Plasma metabolites in mice switched back from a MASLD-inducing diet versus mice kept on it

C57BL/6J mice were fed LIDPAD, a diet that induces metabolic dysfunction-associated steatotic liver disease (MASLD), for 8 weeks. One group was then switched to a control diet for 4 weeks. This group is compared with mice that stayed on LIDPAD and received sham injections over the same period. Plasma metabolites were profiled by untargeted hydrophilic interaction LC-MS in negative ion mode.

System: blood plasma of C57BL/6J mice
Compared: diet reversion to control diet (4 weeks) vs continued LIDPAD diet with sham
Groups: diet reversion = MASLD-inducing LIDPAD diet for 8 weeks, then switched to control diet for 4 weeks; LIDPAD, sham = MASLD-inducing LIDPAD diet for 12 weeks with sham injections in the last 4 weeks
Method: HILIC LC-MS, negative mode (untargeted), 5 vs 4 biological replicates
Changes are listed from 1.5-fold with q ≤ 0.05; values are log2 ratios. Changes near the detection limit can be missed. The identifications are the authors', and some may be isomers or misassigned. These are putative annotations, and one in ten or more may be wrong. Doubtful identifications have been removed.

Of 38 compounds compared, none was higher and 1 lower in “diet reversion” than in “LIDPAD, sham”.

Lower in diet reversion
LPE 18:1: -1.3, 5/5 agree.

The lysophosphatidylethanolamine LPE 18:1 is lower after the return to control diet. Its level in mice that switched back resembles that in mice fed control diet throughout, consistent with a diet-driven supply of oleate-containing lipids.